PC O-42:5

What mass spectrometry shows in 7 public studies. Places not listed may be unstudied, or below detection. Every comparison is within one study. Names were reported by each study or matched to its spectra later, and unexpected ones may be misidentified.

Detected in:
  blood plasma (Homo sapiens): 2 studies
  blood serum (Homo sapiens): 2 studies
  blood plasma (Macaca fascicularis with Plasmodium knowlesi): 1 study
  bone marrow plasma (Macaca fascicularis with Plasmodium knowlesi): 1 study
  blood plasma (Macaca mulatta with Plasmodium knowlesi): 1 study
  blood plasma (Rattus norvegicus): 1 study

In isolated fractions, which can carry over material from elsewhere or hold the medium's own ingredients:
  bone marrow, blood plasma (Macaca mulatta with Plasmodium knowlesi): 1 study